Met-Ala

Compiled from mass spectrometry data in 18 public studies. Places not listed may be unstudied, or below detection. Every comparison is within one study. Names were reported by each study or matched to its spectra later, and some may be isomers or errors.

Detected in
- feces (Homo sapiens); 2 studies
- cecal contents (Mus musculus); 2 studies
- cultured cells (Alexandrium pacificum); 1 study
- liver (Eleutheronema tetradactylum); 1 study
- jejunal contents (Gallus gallus); 1 study
- hepatopancreas (Macrobrachium rosenbergii); 1 study
- intestinal contents (Micropterus salmoides); 1 study
- feces (Mus musculus); 1 study
- intestinal contents (Mus musculus); 1 study
- intestinal contents (Mus musculus with Escherichia coli); 1 study
- stomach (Mus musculus); 1 study
- colonic contents (Ovis aries); 1 study
- cultured cells (Staphylococcus aureus); 1 study
- mycelium (Verticillium dahliae); 1 study

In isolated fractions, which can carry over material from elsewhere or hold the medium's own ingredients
- cell suspension culture, soluble fraction (Arabidopsis thaliana); 1 study
- cultured cells, culture medium (Bacillus sp. HC-1); 1 study
- cultured cells, culture medium (Gordonia sp. HAEJ-1); 1 study
- cultured cells, culture medium (Leucobacter sp. HA-1 with Bacillus sp. HC-1); 1 study
- cultured cells, culture medium (Leucobacter sp. HA-1 with Gordonia sp. HAEJ-1); 1 study
- cultured cells, extracellular vesicles (Shewanella oneidensis); 1 study

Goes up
- high-fat diet vs normal chow, both under normal light/dark cycle [cecal contents of male C57BL/6J mice]: 4.2x (n=6)

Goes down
- Hypsizygus marmoreus vs none, both on a high-fat diet [feces of mice]: 2.1x (n=5)